## Metabolite changes in human Ramos lymphoma cells lacking the B-cell antigen receptor

The B-cell antigen receptor (BCR) is assembled in the endoplasmic reticulum from immunoglobulin heavy and light chains and the signalling subunits Igα and Igβ (CD79A and CD79B). In this comparison, Ramos Burkitt lymphoma cells with all four components deleted by CRISPR/Cas9 are compared with wild-type Ramos cells, both cultured overnight without treatment. Loss of the BCR in these cells has been linked to reduced mitochondrial respiration and a smaller endoplasmic reticulum. According to the study, this reflects the absence of immunoglobulin in the endoplasmic reticulum rather than the loss of classical Syk-dependent BCR signalling.

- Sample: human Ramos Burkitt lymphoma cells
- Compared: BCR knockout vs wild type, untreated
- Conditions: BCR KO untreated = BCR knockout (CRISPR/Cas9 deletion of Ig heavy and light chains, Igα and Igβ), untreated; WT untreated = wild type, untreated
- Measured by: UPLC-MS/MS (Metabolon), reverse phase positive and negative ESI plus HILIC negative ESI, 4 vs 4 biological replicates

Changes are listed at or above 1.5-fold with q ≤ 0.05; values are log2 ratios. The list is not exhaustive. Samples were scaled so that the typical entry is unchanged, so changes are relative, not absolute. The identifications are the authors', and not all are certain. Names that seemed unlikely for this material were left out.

Of 443 compounds compared, 5 were higher and 14 lower in “BCR KO untreated” than in “WT untreated”.

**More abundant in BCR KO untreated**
- Mannitol or Sorbitol | +2.2
- N1-Acetylspermidine or N8-Acetylspermidine | +1.1
- 3-Ureidopropionic acid | +0.9
- N-Acetyltaurine | +0.9
- Cer 18:2;O2/16:0 | +0.8

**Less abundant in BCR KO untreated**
- N-Acetylglucosaminylasparagine | -3.0
- PC P-16:0/18:2 | -1.6
- 5-Aminovaleric acid betaine | -1.6
- 2,3-Dihydroxy-2-methylbutanoic acid | -1.5
- CMP-N-acetylneuraminic acid | -1.3
- PI 18:1_18:1 | -1.2
- SM 38:0;O2 | -1.2
- CAR 4:0 | -1.1
- PC P-16:0/18:1 | -1.0
- CAR 2:0 | -1.0
- SM 18:0;O2/14:0 | -1.0
- Deoxycarnitine | -1.0
- LPC 16:1 | -0.9
- SM 18:0;O2/16:0 | -0.8

In the knockout, short-chain acylcarnitines (CAR 2:0 and CAR 4:0), deoxycarnitine and plasmalogen phosphatidylcholines are lower. N-acetylglucosaminylasparagine, a breakdown product of N-glycoproteins, drops most, which may reflect the loss of the glycosylated receptor chains. The knockout cells come from a single clone, so some differences may reflect clonal background rather than loss of the receptor.